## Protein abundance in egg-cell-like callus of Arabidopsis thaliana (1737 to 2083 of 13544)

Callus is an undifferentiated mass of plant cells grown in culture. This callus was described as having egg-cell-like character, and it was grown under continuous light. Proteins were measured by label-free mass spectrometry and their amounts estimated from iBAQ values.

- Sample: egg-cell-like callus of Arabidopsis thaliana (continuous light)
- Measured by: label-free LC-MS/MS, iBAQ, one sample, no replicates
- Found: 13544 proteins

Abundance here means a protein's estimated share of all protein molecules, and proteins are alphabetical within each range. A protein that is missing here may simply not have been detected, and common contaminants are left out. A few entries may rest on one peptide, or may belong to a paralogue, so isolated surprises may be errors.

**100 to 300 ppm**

| Gene name | Protein name |
| --- | --- |
| 4CL1 | 4-coumarate--CoA ligase 1 |
| accD | Acetyl-coenzyme A carboxylase carboxyl transferase subunit beta, chloroplastic |
| ACLA-3 | ATP-citrate synthase alpha chain protein 3 |
| AHL22 | AT-hook motif nuclear-localized protein 22 |
| AIG2LA | AIG2-like protein A |
| ALDH10A9 | Aminoaldehyde dehydrogenase ALDH10A9, peroxisomal |
| ALPHAC-AD | AP-2 complex subunit alpha-2 |
| AOC4 | Allene oxide cyclase 4, chloroplastic |
| ASA1 | Anthranilate synthase alpha subunit 1, chloroplastic |
| ASA2 | Anthranilate synthase alpha subunit 2, chloroplastic |
| At1g02816 | Uncharacterized protein |
| At1g05730 | FAM136A-like protein (DUF842) |
| At1g12230 | transaldolase |
| At1g27030 | 2-oxoadipate dioxygenase/decarboxylase |
| At1g55890 | Small ribosomal subunit protein mS78 (rPPR3a) |
| At1g58280 | Phosphoglycerate mutase-like protein 2 |
| At1g60080 | Ribosomal RNA-processing protein 43 |
| At1g69460 | Transmembrane emp24 domain-containing protein p24delta10 |
| At1g71470 | (thale cress) hypothetical protein |
| At1g73650 | Steroid 5-alpha reductase C-terminal domain-containing protein |
| At2g14880 | DM2 domain-containing protein |
| At2g19680 | Copia-like retroelement pol polyprotein |
| At2g22400 | Uncharacterized protein At2g22400 |
| At2g28680 | Cupin type-1 domain-containing protein |
| At2g32600 | At2g32600/T26B15.16 |
| At2g33220 | NADH dehydrogenase [ubiquinone] 1 alpha subcomplex subunit 13-B |
| At2g37470 | Histone H2B.4 |
| At2g37500 | Arginine biosynthesis bifunctional protein ArgJ, chloroplastic |
| At2g42710 | Uncharacterized protein At2g42710 |
| At3g01520 | Universal stress protein A-like protein |
| AT3G07750 |  |
| At3g13560 | Glucan endo-1,3-beta-glucosidase 4 |
| At3g18790 | (thale cress) hypothetical protein |
| At3g27570 | AT3g27570/MMJ24_12 |
| At3g45190 | SIT4 phosphatase-associated family protein |
| At3g47560 | Alpha/beta-Hydrolases superfamily protein |
| At3g54440 | beta-galactosidase |
| At3g56460 | Enoyl reductase (ER) domain-containing protein |
| AT3G57000 |  |
| At3g59840 | Allyl alcohol dehydrogenase-like protein |
| At4g08350 | Putative transcription elongation factor SPT5 homolog 1 |
| At4g10050 | Protein phosphatase methylesterase 1 |
| At5g04600 | (thale cress) hypothetical protein |
| At5g11340 | Acyl-CoA N-acyltransferases (NAT) superfamily protein |
| At5g13980 | Probable alpha-mannosidase At5g13980 |
| At5g17530 | phosphoglucomutase (alpha-D-glucose-1,6-bisphosphate-dependent) |
| At5g28740 | Uncharacterized protein |
| AT5G36210 |  |
| At5g44400 | Berberine bridge enzyme-like 26 |
| At5g50150 | AT5G50150 protein |
| AT5G57860 |  |
| At5g58490 | NAD-dependent epimerase/dehydratase domain-containing protein |
| At5g66530 | glucose-6-phosphate 1-epimerase |
| ATE1 |  |
| BIG5 | Brefeldin A-inhibited guanine nucleotide-exchange protein 5 |
| CAR8 | Protein C2-DOMAIN ABA-RELATED 8 |
| CGS1 | Cystathionine gamma-synthase 1, chloroplastic |
| CKS2 | Cyclin-dependent kinases regulatory subunit 2 |
| clpP1 | Chloroplastic ATP-dependent Clp protease proteolytic subunit 1 |
| CLPT2 | ATP-dependent Clp protease ATP-binding subunit CLPT2, chloroplastic |
| CYCLASE3 | Cyclase-like protein 3 |
| CYP18-1 | Peptidyl-prolyl cis-trans isomerase CYP18-1 |
| CYP71 | Peptidyl-prolyl cis-trans isomerase CYP71 |
| DEK3 | DEK domain-containing chromatin-associated protein 3 |
| DRG1 | Developmentally-regulated G-protein 1 |
| DRP3B | Dynamin-related protein 3B |
| EIF(ISO)4E | Eukaryotic translation initiation factor isoform 4E |
| EXPA4 | Expansin-A4 |
| GCD1 | Small ribosomal subunit protein mS75 |
| GDPDL4 | Glycerophosphodiester phosphodiesterase GDPDL4 |
| GER1 | GDP-L-fucose synthase 1 |
| GLP9 | Germin-like protein subfamily 1 member 8 |
| gpmA1 | 2,3-bisphosphoglycerate-dependent phosphoglycerate mutase 1 |
| HISN1A | ATP phosphoribosyltransferase 1, chloroplastic |
| HSP70-16 | Heat shock 70 kDa protein 16 |
| HTD1 | Protein HEAT STRESS TOLERANT DWD 1 |
| IMPDH | Inosine-5'-monophosphate dehydrogenase 1 |
| IPK2b | Inositol polyphosphate multikinase beta |
| LSM6B | Sm-like protein LSM36B |
| MSR4 | Peptide methionine sulfoxide reductase A4, chloroplastic |
| MTN1 | 5'-methylthioadenosine nucleosidase |
| NFS2 | Cysteine desulfurase 1, chloroplastic |
| NIT2 | Nitrilase 2 |
| NRPB10 | DNA-directed RNA polymerases II, IV and V subunit 10 |
| NUP58 | Nuclear pore complex protein NUP58 |
| NUP98A | Nuclear pore complex protein NUP98A |
| PABN2 | Polyadenylate-binding protein 2 |
| PER22 | Peroxidase 22 |
| PER50 | Peroxidase 50 |
| PP2AA3 | Serine/threonine-protein phosphatase 2A 65 kDa regulatory subunit A gamma isoform |
| PRN2 | Pirin-like protein 2 |
| PUMP5 | Mitochondrial uncoupling protein 5 |
| PUR2 | Phosphoribosylamine--glycine ligase, chloroplastic |
| PXM16 | Insulin-degrading enzyme-like 1, peroxisomal |
| RABA2C | Ras-related protein RABA2c |
| RABD1 | Ras-related protein RABD1 |
| RAD23C | Ubiquitin receptor RAD23c |
| RANBP1B | Ran-binding protein 1 homolog b |
| RBSK | Ribokinase |
| RCCR | Red chlorophyll catabolite reductase, chloroplastic |
| RFC3 | Replication factor C subunit 3 |
| RH6 | DEAD-box ATP-dependent RNA helicase 6 |
| RPA3A | Replication protein A 14 kDa subunit A |
| RPS19 | Small ribosomal subunit protein uS19m |
| RRP4 | Exosome complex component RRP4 homolog |
| RRP46 | Exosome complex exonuclease RRP46 homolog |
| SAE2 | SUMO-activating enzyme subunit 2 |
| SAT3 | Serine acetyltransferase 3, mitochondrial |
| SPT6 | Transcription elongation factor SPT6 homolog |
| STR2 | Thiosulfate/3-mercaptopyruvate sulfurtransferase 2 |
| SUMO2 | Small ubiquitin-related modifier 2 |
| TOC159 | Translocase of chloroplast 159, chloroplastic |
| TOPP2 | Serine/threonine-protein phosphatase PP1 isozyme 2 |
| TPLATE | Protein TPLATE |
| TPR1 |  |
| TS2 | Threonine synthase 2, chloroplastic |
| UBC14 | Ubiquitin-conjugating enzyme E2 14 |
| UCH2 | Ubiquitin carboxyl-terminal hydrolase 2 |
| UPP | Uracil phosphoribosyltransferase, chloroplastic |
| UVR8 | Ultraviolet-B receptor UVR8 |
| WHY1 | Single-stranded DNA-binding protein WHY1, chloroplastic |
| YKT61 | VAMP-like protein YKT61 |

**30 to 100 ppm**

| Gene name | Name |
| --- | --- |
| AAE13 | Malonate--CoA ligase |
| AAE15 | Long-chain-fatty-acid--[acyl-carrier-protein] ligase AEE15, chloroplastic |
| ACBP4 | Acyl-CoA-binding domain-containing protein 4 |
| ACC1 | Acetyl-CoA carboxylase 1 |
| ADT2 | Arogenate dehydratase/prephenate dehydratase 2, chloroplastic |
| AGO4 | Protein argonaute 4 |
| AGT2 | Alanine--glyoxylate aminotransferase 2 homolog 1, mitochondrial |
| AHL1 | AT-hook motif nuclear-localized protein 1 |
| AHL19 | AT-hook motif nuclear-localized protein 19 |
| ALDH12A1 | Delta-1-pyrroline-5-carboxylate dehydrogenase 12A1, mitochondrial |
| ALY3 | THO complex subunit 4C |
| AMPD | AMP deaminase |
| APUM24 | Pumilio homolog 24 |
| ASN2 | Asparagine synthetase [glutamine-hydrolyzing] 2 |
| ASNAP2 | Alpha-soluble NSF attachment protein 2 |
| At1g07360 | Zinc finger CCCH domain-containing protein 4 |
| At1g09490 | NAD-dependent epimerase/dehydratase domain-containing protein |
| At1g18720 | At1g18720/F6A14_17 |
| AT1G19140 |  |
| At1g22200 | Endoplasmic reticulum vesicle transporter protein |
| At1g28600 | GDSL esterase/lipase At1g28600 |
| At1g33040 | Nascent polypeptide-associated complex subunit alpha-like protein 5 |
| At1g43910 | AAA-ATPase At1g43910 |
| At1g48610 | Putative DNA-binding protein At1g48610 |
| At1g61900 | Uncharacterized GPI-anchored protein At1g61900 |
| At1g64760 | Glucan endo-1,3-beta-glucosidase 8 |
| At1g64880 | S5 DRBM domain-containing protein |
| At1g66250 | Glucan endo-1,3-beta-glucosidase 2 |
| At1g66680 | AR401 |
| At1g67280 | Probable lactoylglutathione lyase, chloroplastic |
| At1g80270 | Pentatricopeptide repeat-containing protein At1g80270, mitochondrial |
| At2g18330 | AAA-type ATPase family protein |
| At2g18510 | Splicing factor 3B subunit 4 |
| At2g21390 | Coatomer subunit alpha-2 |
| At2g24420 | AT2G24420 protein |
| At2g25280 | Protein MEMO1 |
| AT2G30000 |  |
| At2g31060 | Putative GTP-binding protein |
| At2g31490 | At2g31490 |
| At2g35790 | (thale cress) hypothetical protein |
| At2g44210 | At2g44210/F4I1.2 |
| At2g46140 | Desiccation-related protein At2g46140 |
| At3g01800 | Ribosome-recycling factor, chloroplastic |
| At3g04780 | PITH domain-containing protein At3g04780 |
| At3g08780 | AT3g08780/F17O14_25 |
| At3g09890 | (thale cress) hypothetical protein |
| At3g10880 | Tropomyosin |
| AT3G11070 |  |
| At3g18940 | Uncharacterized protein At3g18940 |
| At3g22980 | Elongation factor-like 1 |
| AT3G23570 |  |
| At3g23620 | Ribosome production factor 2 homolog |
| At3g25545 | AT3g25550/MWL2_17 |
| At3g45770 | Enoyl-[acyl-carrier-protein] reductase, mitochondrial |
| At3g47590 | Alpha/beta-Hydrolases superfamily protein |
| At3g52610 | GATA zinc finger protein |
| At3g52920 | Uncharacterized protein At3g52920 |
| At3g54760 | Dentin sialophosphoprotein-like protein |
| At3g60340 | Palmitoyl-protein thioesterase 1 |
| At3g60450 | Phosphoglycerate mutase family protein |
| At4g05400 | At4g05400 |
| At4g09520 | Uncharacterized protein AT4g09520 |
| At4g11790 | Uncharacterized protein AT4g11790 |
| At4g12340 | AT4g12340/T4C9_180 |
| At4g14096 | F-box/LRR-repeat protein At4g14096 |
| At4g19150 | Ankyrin repeat family protein |
| At4g26210 | Copia-like retroelement pol polyprotein |
| At4g26620 | Sucrase-like protein |
| At4g31810 | Small ribosomal subunit protein mS47 |
| At4g38370 | Phosphoglycerate mutase family protein |
| At4g38890 | tRNA-dihydrouridine(47) synthase [NAD(P)(+)]-like |
| At4g39150 | AT4g39150/T22F8_50 |
| At5g04420 | Acyl-CoA-binding domain-containing protein |
| At5g13030 | Selenoprotein O |
| At5g14170 | SWI/SNF complex component SNF12 homolog |
| At5g15610 | Uncharacterized protein At5g15610 |
| At5g16590 | Probable inactive receptor kinase At5g16590 |
| AT5G17070 |  |
| At5g18400 | Anamorsin homolog |
| At5g24490 | 30S ribosomal protein |
| At5g38890 | At5g38890 |
| At5g44730 | (thale cress) hypothetical protein |
| At5g53070 | Large ribosomal subunit protein bL9c |
| At5g56260 | Putative 4-hydroxy-4-methyl-2-oxoglutarate aldolase 3 |
| At5g56380 | FBD-associated F-box protein At5g56380 |
| At5g57120 | Srp40 C-terminal domain-containing protein |
| At5g58030 | Trafficking protein particle complex subunit |
| ATO | Splicing factor SF3a60 homolog |
| ATRPAC42 |  |
| BCCP1 | Biotin carboxyl carrier protein of acetyl-CoA carboxylase 1, chloroplastic |
| BGLU22 | Beta-glucosidase 22 |
| BOLA4 | Protein BOLA4, chloroplastic/mitochondrial |
| BON2 | Protein BONZAI 2 |
| BOP1 | Ribosome biogenesis protein BOP1 homolog |
| BSK1 | Serine/threonine-protein kinase BSK1 |
| CAT1 | Catalase-1 |
| CCR4-1 | Carbon catabolite repressor protein 4 homolog 1 |
| CDC5 | Cell division cycle 5-like protein |
| CDKA-1 | Cyclin-dependent kinase A-1 |
| CEL5 | Endoglucanase 3 |
| CENH3 | Histone H3-like centromeric protein CENH3 |
| CHC1 | Clathrin heavy chain 1 |
| CJD1 | Protein CHLOROPLAST J-LIKE DOMAIN 1, chloroplastic |
| CLPP6 | ATP-dependent Clp protease proteolytic subunit 6, chloroplastic |
| CLPR3 | ATP-dependent Clp protease proteolytic subunit-related protein 3, chloroplastic |
| CLPR4 | ATP-dependent Clp protease proteolytic subunit-related protein 4, chloroplastic |
| CLPS5 | Protein CLP1 homolog 5 |
| CML12 | Calmodulin-like protein 12 |
| COQ3 | Ubiquinone biosynthesis O-methyltransferase, mitochondrial |
| CpNIFS3 | Probable L-cysteine desulfhydrase, chloroplastic |
| CPSF73-I | Cleavage and polyadenylation specificity factor subunit 3-I |
| CSN1 | COP9 signalosome complex subunit 1 |
| CSN6A | COP9 signalosome complex subunit 6a |
| CYP40 | Peptidyl-prolyl cis-trans isomerase CYP40 |
| DAPB1 | 4-hydroxy-tetrahydrodipicolinate reductase 1, chloroplastic |
| DHDPS1 | 4-hydroxy-tetrahydrodipicolinate synthase 1, chloroplastic |
| ECHIA | Probable enoyl-CoA hydratase 1, peroxisomal |
| ECI2 | Enoyl-CoA delta isomerase 2, peroxisomal |
| ECT4 | YTH domain-containing protein ECT4 |
| EIF4B2 | Eukaryotic translation initiation factor 4B2 |
| ENODL17 | Early nodulin-like protein 17 |
| EXL1 | Protein EXORDIUM-like 1 |
| EXO | Protein EXORDIUM |
| FKBP15-2 | Peptidyl-prolyl cis-trans isomerase FKBP15-2 |
| FPS1 | Farnesyl pyrophosphate synthase 1, mitochondrial |
| FTSH3 | ATP-dependent zinc metalloprotease FTSH 3, mitochondrial |
| FTSZ2-2 | Cell division protein FtsZ homolog 2-2, chloroplastic |
| G6PD6 | Glucose-6-phosphate 1-dehydrogenase 6, cytoplasmic |
| GDPD5 | Glycerophosphodiester phosphodiesterase GDPD5 |
| GET3B | ATPase GET3B |
| GIP1L | GBF-interacting protein 1-like |
| GPX1 | Phospholipid hydroperoxide glutathione peroxidase 1, chloroplastic |
| GRP23 | Pentatricopeptide repeat-containing protein At1g10270 |
| GRXS12 | Monothiol glutaredoxin-S12, chloroplastic |
| GSTU17 | Glutathione S-transferase U17 |
| HEMB1 | Delta-aminolevulinic acid dehydratase 1, chloroplastic |
| HIPL2 | HIPL2 protein |
| HSP70-17 | Heat shock 70 kDa protein 17 |
| HSP70-7 | Heat shock 70 kDa protein 7, chloroplastic |
| IDH2 | Isocitrate dehydrogenase [NAD] regulatory subunit 2, mitochondrial |
| IPK2a | Inositol polyphosphate multikinase alpha |
| KCR1 | Very-long-chain 3-oxoacyl-CoA reductase 1 |
| KELP | RNA polymerase II transcriptional coactivator KELP |
| KO | Ent-kaurene oxidase, chloroplastic |
| LACS8 | Long chain acyl-CoA synthetase 8 |
| LFR | Armadillo repeat-containing protein LFR |
| LUH | Transcriptional corepressor LEUNIG_HOMOLOG |
| MCCB | Methylcrotonoyl-CoA carboxylase beta chain, mitochondrial |
| MCM7 | DNA replication licensing factor MCM7 |
| MRF1 | MA3 DOMAIN-CONTAINING TRANSLATION REGULATORY FACTOR 1 |
| MVD1 | Diphosphomevalonate decarboxylase MVD1, peroxisomal |
| NAP1;3 | Nucleosome assembly protein 1;3 |
| NDB4 | External alternative NAD(P)H-ubiquinone oxidoreductase B4, mitochondrial |
| NOP2A | 25S rRNA (cytosine-C(5))-methyltransferase NOP2A |
| NTF2 | Nuclear transport factor 2 |
| NTR1 | Thioredoxin reductase 1, mitochondrial |
| NUP50A | Nuclear pore complex protein NUP50A |
| OSB4 | Protein OSB4, chloroplastic |
| OST1B | Dolichyl-diphosphooligosaccharide--protein glycosyltransferase subunit 1B |
| P4H9 | Probable prolyl 4-hydroxylase 9 |
| PAP12 | Fe(3+)-Zn(2+) purple acid phosphatase 12 |
| PAP18 | Purple acid phosphatase 18 |
| PCMP-H66 | Pentatricopeptide repeat-containing protein At2g15690, mitochondrial |
| PCNA2 | Proliferating cell nuclear antigen 2 |
| PCS1 | Glutathione gamma-glutamylcysteinyltransferase 1 |
| PDS5C | Sister chromatid cohesion protein PDS5 homolog C |
| PDX11 | Pyridoxal 5'-phosphate synthase subunit PDX1.1 |
| PER17 | Peroxidase 17 |
| PFD4 | Prefoldin subunit 4 |
| PFD5 | Prefoldin subunit 5 |
| PFK6 | ATP-dependent 6-phosphofructokinase 6 |
| PGL3 | 6-phosphogluconolactonase 3, chloroplastic |
| PHF1 | SEC12-like protein 1 |
| PHOS34 | Universal stress protein PHOS34 |
| PIP1.4 | Probable aquaporin PIP1-4 |
| PLDGAMMA1 | Phospholipase D gamma 1 |
| PME17 | Probable pectinesterase/pectinesterase inhibitor 17 |
| PPA4 | Soluble inorganic pyrophosphatase 4 |
| PRMT14 | Probable histone-arginine methyltransferase 1.4 |
| PRP31 | U4/U6 small nuclear ribonucleoprotein Prp31 homolog |
| PRS1 | Ribose-phosphate pyrophosphokinase 1, chloroplastic |
| PRS3 | Ribose-phosphate pyrophosphokinase 3, chloroplastic |
| PUB1 | Probable ubiquitin conjugation factor E4 |
| PURA1 | Transcription factor Pur-alpha 1 |
| PYL1 | Abscisic acid receptor PYL1 |
| RABA1B | Ras-related protein RABA1b |
| RFC2 | Replication factor C subunit 2 |
| RFC5 | Replication factor C subunit 5 |
| RH20 | DEAD-box ATP-dependent RNA helicase 20 |
| RH46 | DEAD-box ATP-dependent RNA helicase 46 |
| RKL1 | Probable inactive receptor kinase At1g48480 |
| RPE | Ribulose-5-phosphate-3-epimerase, chloroplastic |
| RPL10AB | Large ribosomal subunit protein uL1y |
| RPN1B | 26S proteasome non-ATPase regulatory subunit 2 homolog B |
| RPP1C | Large ribosomal subunit protein P1y |
| RPP2D | Large ribosomal subunit protein P2w |
| RPS15D | Small ribosomal subunit protein uS19x |
| SAL1 | 3'(2'),5'-bisphosphate nucleotidase 1 |
| SBT1.6 | Subtilisin-like protease SBT1.6 |
| SKIP | SNW/SKI-interacting protein |
| SNX1 | Sorting nexin 1 |
| SQD2 | Sulfoquinovosyl transferase SQD2 |
| SR | Serine racemase |
| SR45 | Serine/arginine-rich splicing factor SR45 |
| SSL10 | Protein STRICTOSIDINE SYNTHASE-LIKE 10 |
| TDX | TPR repeat-containing thioredoxin TDX |
| TGD5 | Protein TRIGALACTOSYLDIACYLGLYCEROL 5, chloroplastic |
| TIC22L | Protein TIC 22-like, chloroplastic |
| TIF3D1 | Eukaryotic translation initiation factor 3 subunit D |
| TIM10 | Mitochondrial import inner membrane translocase subunit TIM10 |
| TIM23-2 | Mitochondrial import inner membrane translocase subunit TIM23-2 |
| TOL1 | TOM1-like protein 1 |
| TPS8 | Probable alpha,alpha-trehalose-phosphate synthase [UDP-forming] 8 |
| TSB1 | Tryptophan synthase beta chain 1, chloroplastic |
| TUBB1 | Tubulin beta-1 chain |
| UBA2A | UBP1-associated protein 2A |
| UGE3 | Bifunctional UDP-glucose 4-epimerase and UDP-xylose 4-epimerase 3 |
| UGT74B1 | UDP-glycosyltransferase 74B1 |
| VAMP713 | Vesicle-associated membrane protein 713 |
| VPS26B | Vacuolar protein sorting-associated protein 26B |
| VSR4 | Vacuolar-sorting receptor 4 |
| XK2 | Xylulose kinase 2 |
| XTH22 | Xyloglucan endotransglucosylase/hydrolase protein 22 |
| YLS8 | Thioredoxin-like protein YLS8 |
| ZEU1 | Thymidylate kinase |